## Lipid species in mouse liver by C8 LC-MS/MS (QTRAP 4000, negative ion mode)

Mouse liver from wild-type animals on standard chow was extracted with methyl-tert-butyl ether and methanol, and the lipids were separated by C8 reversed-phase chromatography. Fragment spectra were recorded on a lower-resolution QTRAP 4000 triple quadrupole/linear ion trap in negative ion mode. Molecular species were assigned from these spectra by decision rules, as part of a test of annotation software across instruments.

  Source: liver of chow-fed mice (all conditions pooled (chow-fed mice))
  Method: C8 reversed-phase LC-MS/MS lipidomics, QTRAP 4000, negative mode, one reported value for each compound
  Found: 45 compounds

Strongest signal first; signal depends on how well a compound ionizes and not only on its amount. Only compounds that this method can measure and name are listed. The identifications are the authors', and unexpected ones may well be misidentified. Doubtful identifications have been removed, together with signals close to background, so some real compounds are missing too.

Rank	Compound
1	PI 18:0_20:4
2	PC 18:0_20:4
3	PE 16:0_22:6
4	PC 18:0_18:2
5	PE 18:0_20:4
6	PC 16:0_18:2
7	PC 16:0_20:4
8	PC 16:0_22:6
9	PE 18:0_22:6
10	PC 18:0_22:6
11	PE 18:1_20:4
12	PI 16:0_20:4
13	PE 16:0_20:4
14	PC 18:1_20:4
15	PC 16:0_18:1
16	PC 18:1_18:2
17	PS 18:0_20:4
18	PE 18:1_18:2
19	SM with a 24:1 acyl chain
20	PC 18:0_20:3
21	PE 18:0_18:2
22	PE 16:0_18:2
23	PC 16:0_20:3
24	PI 18:1_20:4
25	PC 18:0_18:1
26	SM with a 16:0 acyl chain
27	PS 18:0_22:6
28	SM with a 24:0 acyl chain
29	PE P-16:0_20:4
30	SM with a 22:0 acyl chain
31	PE P-18:0_20:4
32	PC 16:0_16:0
33	PI 18:0_20:3
34	PE 18:0_18:1
35	PE 16:0_18:1
36	PI 16:0_18:2
37	PE 18:0_20:3
38	LPC 18:0
39	LPE 18:0
40	PI 38:6
41	LPE 20:4
42	LPC 16:0
43	LPE 16:0
44	Cer with a 24:1 acyl chain
45	Cer with a 24:0 acyl chain

PI 18:0_20:4 gives the strongest signal, and arachidonate- and docosahexaenoate-containing PC and PE species make up most of the remaining top ranks. Plasmalogen PE species such as PE P-16:0_20:4 also appear. Intensities are not comparable across lipid classes.